Metabolites detected in human feces by positive-mode LC-MS, people living with HIV and healthy adults

Stool samples from healthy adults and from people living with HIV on antiretroviral therapy, both immune responders and non-responders, were extracted with methanol and profiled by untargeted reverse-phase LC-MS in positive ion mode. Fecal metabolites come from the diet, from host secretions, and from the gut microbiota. All participants are pooled here, and only compound names are reported.

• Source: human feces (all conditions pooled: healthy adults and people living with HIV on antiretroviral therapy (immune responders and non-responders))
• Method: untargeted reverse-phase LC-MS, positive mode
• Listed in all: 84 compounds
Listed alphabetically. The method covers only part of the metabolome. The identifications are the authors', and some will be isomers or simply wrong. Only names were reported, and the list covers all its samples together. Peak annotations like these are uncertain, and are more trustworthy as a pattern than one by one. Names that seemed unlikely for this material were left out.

1,7-Dimethyluric acid; 1-Methyladenosine; 1-Methylnicotinamide; 12,13-DiHOME; 12-Ketochenodeoxycholic acid; 3-Aminoisobutyric acid; 4-Pyridoxic acid; 5'-Methylthioadenosine; 5-Aminopentanoic acid; 5-Hydroxyindoleacetic acid.
5-Hydroxylysine; 7-Methylguanine; Adenosine; Agmatine; Arginine; Bilirubin; Biotin; Cadaverine; Campesterol; CAR 2:0.
CAR 4:0; Catechin; Creatinine; Cytidine; Deoxycholic acid; Deoxyguanosine; Enterodiol; Epicatechin; FA 20:1; FA 20:2.
GABA; Genistein; Glutamic acid; Gly-Leu; Glycerophosphocholine; Glycitein; Glycocholic acid; Guanosine; Histamine; Histidine.
Indole-3-acetic acid; Indolelactic acid; Inosine; Methionine sulfoxide; N-Acetylaspartic acid; N-Acetylglucosamine; N-Acetylhistamine; N-Acetylhistidine; N-Acetylleucine; N-Acetylornithine.
N-Acetylphenylalanine; N-Acetylputrescine; N-Acetyltryptophan; N1,N12-Diacetylspermine; N1-Acetylspermidine; N6-Acetyllysine; N8-Acetylspermidine; Naringenin; Nevirapine; Nicotinic acid.
Oleic acid; Oleoyl ethanolamide; Phenylacetylglutamine; Pipecolic acid; Piperine; Proline; Pyridoxamine; Pyridoxine; Riboflavin; Serotonin.
Sphinganine; Sphingosine; Stigmasterol; Taurochenodeoxycholic acid; Theophylline; Thiamine; Threonine; Thymidine; Tryptamine; Tyramine.
Uracil; Uric acid; Valine; Xanthurenic acid.

Many entries are products of microbial amino acid metabolism, including biogenic amines such as cadaverine, tyramine, agmatine and tryptamine, and acetylated polyamines. Bile acids, including deoxycholic and glycocholic acid, and plant compounds such as catechin, genistein, naringenin and piperine reflect bile secretion and diet. Nevirapine is an antiretroviral drug taken by some participants.